# 16(17)-EpDPE

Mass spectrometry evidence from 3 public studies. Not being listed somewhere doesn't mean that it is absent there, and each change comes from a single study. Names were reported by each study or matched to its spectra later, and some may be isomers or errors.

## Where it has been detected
- colon (Macaca fascicularis): 1 study
- bronchoalveolar lavage fluid (Mus musculus): 1 study
- blood serum (Mus musculus): 1 study

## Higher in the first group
- influenza PR8 infection (19 days) vs mock (PBS, 19 days) [bronchoalveolar lavage fluid of C57BL/6 mice]: 3.8-fold (n=4)
- influenza PR8 infection (6 days) vs mock (PBS, 19 days) [bronchoalveolar lavage fluid of C57BL/6 mice]: 16-fold (n=4)
- influenza PR8 infection (9 days) vs mock (PBS, 19 days) [bronchoalveolar lavage fluid of C57BL/6 mice]: 17-fold (n=4)
- influenza PR8 infection (11 days) vs mock (PBS, 19 days) [bronchoalveolar lavage fluid of C57BL/6 mice]: 11-fold (n=4)
- influenza PR8 infection (13 days) vs mock (PBS, 19 days) [bronchoalveolar lavage fluid of C57BL/6 mice]: 5.4-fold (n=3)
- influenza PR8 infection (day 3) vs PBS mock [bronchoalveolar lavage fluid of C57BL/6 mice]: 2.8-fold (n=5)
- influenza PR8 infection (day 6) vs PBS mock [bronchoalveolar lavage fluid of C57BL/6 mice]: 12-fold (n=5)
- influenza PR8 infection (day 9) vs PBS mock [bronchoalveolar lavage fluid of C57BL/6 mice]: 13-fold (n=5)
- influenza PR8 infection (day 11) vs PBS mock (day 11) [bronchoalveolar lavage fluid of C57BL/6 mice]: 5.3-fold (n=5)